## Small molecules in Acidithiobacillus ferrooxidans BY-3 cells grown without arsenic (HILIC LC-MS, negative mode)

Acidithiobacillus ferrooxidans is an acidophilic, chemolithoautotrophic bacterium that gets its energy by oxidising ferrous iron and reduced sulfur compounds, and it is widely used in bioleaching of metal ores. Strain BY-3 was grown in iron-based 9K medium at pH about 2 to logarithmic phase. The cells were washed free of medium and iron precipitates and extracted with cold methanol, acetonitrile and water. Metabolites ionising in negative mode were profiled by hydrophilic interaction chromatography and mass spectrometry.

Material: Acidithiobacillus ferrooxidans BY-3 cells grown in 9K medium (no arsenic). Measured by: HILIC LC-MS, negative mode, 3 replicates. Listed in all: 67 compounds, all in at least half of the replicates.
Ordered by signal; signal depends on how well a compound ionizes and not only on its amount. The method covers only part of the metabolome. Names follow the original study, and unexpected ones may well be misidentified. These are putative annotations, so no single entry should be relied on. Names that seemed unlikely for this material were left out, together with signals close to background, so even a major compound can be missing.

1. Palmitoleic acid
2. PG 32:1
3. LPG 18:1
4. Adenine
5. Uridine
6. PE 16:0_18:1
7. Pyroglutamic acid
8. Glutamic acid
9. LPG 16:0
10. Cytidine
11. Ala-Ala
12. Isoleucine
13. Inosine
14. Pantetheine
15. UDP-N-acetylglucosamine
16. Myristic acid
17. Pyruvic acid
18. Deoxycytidine
19. Glucose 6-phosphate
20. UMP
21. Palmitic acid
22. 3-Hydroxymyristic acid
23. Proline
24. Valine
25. Phenylalanine
26. Aspartic acid
27. UDP-galactose
28. N-Acetylglutamic acid
29. Pseudouridine
30. 3-Deoxy-D-manno-octulosonic acid
31. Xanthine
32. 2-Hydroxyglutaric acid
33. Threonine
34. FMN
35. Stearic acid
36. Glutamine
37. Methionine
38. dTMP
39. Citric acid
40. Deoxyguanosine
41. LPE 16:0
42. Tryptophan
43. PE 16:1_16:1
44. CMP
45. ADP-ribose
46. Gly-Val
47. UDP-N-acetylmuramic acid
48. NADH
49. NAD+
50. 2-Oxoglutaric acid
51. Guanosine
52. Glutathione disulfide
53. 5'-Methylthioadenosine
54. 5'-Deoxyadenosine
55. cis-Aconitic acid
56. 2-C-Methyl-D-erythritol 2,4-cyclodiphosphate
57. Thymidine
58. Riboflavin
59. Glycerol 3-phosphate
60. GMP
61. Gly-Leu
62. dCMP
63. Ala-Asp
64. cAMP
65. UDP
66. UDP-glucuronic acid
67. Adenosine 5'-phosphosulfate

Lipids lead the list: palmitoleic acid and phosphatidylglycerol and lysophosphatidylglycerol species, with PE 16:0_18:1 also ranking high. This fits the phospholipid make-up of a Gram-negative envelope. Envelope precursors such as 3-hydroxymyristic acid, 3-deoxy-D-manno-octulosonic acid (both lipid A and LPS building blocks), UDP-N-acetylglucosamine and UDP-N-acetylmuramic acid are also detected, alongside nucleosides and amino acids.